== Lipids and metabolites detected in livers of high-fat-diet-fed mice (negative-ion lipidomics) ==

C57BL/6 mice were fed a high-fat diet for 16 weeks to model metabolic dysfunction-associated steatotic liver disease. One group was left untreated. In the other two, during the last four weeks, mice received twice-weekly tail-vein injections of either control silica-BSA nanoparticles or a lipid droplet inhibitor. The inhibitor is a mesoporous silica particle carrying a PKCα C1A domain, which binds diacylglycerol, and Candida rugosa lipase, which hydrolyses triacylglycerol. Lyophilized liver was extracted with chloroform and methanol and analysed by reversed-phase LC-MS in negative-ion mode.

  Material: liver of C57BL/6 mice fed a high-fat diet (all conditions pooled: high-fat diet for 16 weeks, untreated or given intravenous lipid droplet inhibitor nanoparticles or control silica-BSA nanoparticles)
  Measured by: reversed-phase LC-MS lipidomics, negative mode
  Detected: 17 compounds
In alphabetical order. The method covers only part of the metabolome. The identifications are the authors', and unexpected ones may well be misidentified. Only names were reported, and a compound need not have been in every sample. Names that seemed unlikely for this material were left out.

  12,13-DiHOME
  4-Pyridoxic acid
  Cholesterol sulfate
  Docosahexaenoic acid
  Heptadecanoic acid
  Inosine
  LPE 16:0
  LPI 18:0
  Palmitoleic acid
  PE 16:0_20:4
  PE 18:0_20:4
  PE P-16:0/20:4
  PE P-18:0/18:1
  PG 16:0_18:1
  PI 18:0_20:4
  PS 18:0_20:4
  PS 18:0_22:6

Many of the phospholipids named here carry arachidonic acid (20:4), including species of phosphatidylethanolamine, phosphatidylinositol and phosphatidylserine. The list also has ethanolamine plasmalogens (PE P-) and the free fatty acids docosahexaenoic, palmitoleic and heptadecanoic acid. The linoleate-derived diol 12,13-DiHOME, an oxidized lipid, is also named.